== TG 56:8 ==

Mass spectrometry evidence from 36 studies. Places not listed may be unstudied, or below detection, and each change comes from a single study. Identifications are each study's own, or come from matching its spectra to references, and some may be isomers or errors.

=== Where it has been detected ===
- blood plasma (Homo sapiens) | 6 studies
- liver (Mus musculus) | 3 studies
- blood serum (Homo sapiens) | 2 studies
- whole body (Anopheles coluzzii with Plasmodium falciparum) | 1 study
- young adult (Caenorhabditis elegans) | 1 study
- adult (Caenorhabditis elegans) | 1 study
- blood plasma (Gadus morhua) | 1 study
- peripheral blood mononuclear cells (Homo sapiens) | 1 study
- blood (Homo sapiens) | 1 study
- Huh7 cells (Homo sapiens) | 1 study
- aortic valve (Homo sapiens) | 1 study
- skeletal muscle (Homo sapiens) | 1 study
- heart left ventricle (Homo sapiens) | 1 study
- breast cancer cell lines (Homo sapiens) | 1 study
- breast milk (Homo sapiens) | 1 study
- SH-SY5Y cells (Homo sapiens) | 1 study
- esophageal squamous cell carcinoma cells (Homo sapiens) | 1 study
- OVCAR-8 cells (Homo sapiens) | 1 study
- monocyte-derived macrophages (Homo sapiens with Mycobacterium tuberculosis) | 1 study
- embryonic fibroblasts (Mus musculus) | 1 study
- gastrocnemius muscle (Mus musculus) | 1 study
- C2C12 cells (Mus musculus) | 1 study
- heart (Mus musculus) | 1 study
- blood plasma (Mus musculus) | 1 study
- brown adipose tissue (Mus musculus) | 1 study
- cerebral cortex (Mus musculus) | 1 study
- left ventricle (Papio anubis) | 1 study
- liver (Rattus norvegicus) | 1 study
- leaf (Solanum lycopersicum) | 1 study
- ocean water column (microbial community) | 1 study

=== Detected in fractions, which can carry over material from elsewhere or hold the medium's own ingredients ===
- liver, microsomes (Gadus morhua) | 1 study

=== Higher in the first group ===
- mouse C2C12 cells | Scd1 knockout vs wild type, both differentiated for 96 h | 1.5× (n=3)
- liver of male mice fed a high-fat, high-fructose, cholesterol-rich diet | hepatocyte PGC-1α4 overexpression vs Alb-Cre control, males on MASLD diet | 2.6× (n=11)
- megakaryocytes from bone marrow of C57BL/6J mice | day 7 thrombopoietin culture vs freshly isolated day 0 | 6.5× (n=3)

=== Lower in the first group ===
- blood plasma of male C57BL/6J background mice | ob/ob vs wild type, both on chow diet | 3× (n=7)
- blood plasma of male C57BL/6J background mice | high-fat diet vs chow, wild type | 1.6× (n=9)
- mouse C2C12 cells | brown adipocyte-like differentiation (96 h) vs undifferentiated, wild type | 1.9× (n=3)
- SV40 large T-immortalized mouse embryonic fibroblasts | A769662 (8 h) vs DMSO | 3× (n=3)
- SV40 large T-immortalized mouse embryonic fibroblasts | A769662 plus erastin vs erastin alone (8 h) | 2.2× (n=3)
- SV40 large T-immortalized mouse embryonic fibroblasts | TOFA (8 h) vs DMSO | 4.3× (n=3)
- SV40 large T-immortalized mouse embryonic fibroblasts | TOFA plus erastin vs erastin alone (8 h) | 5.2× (n=3)
- human OVCAR-8 ovarian carcinoma cells | MMD re-expression vs empty vector, both in MMD knockout | 1.6× (n=3)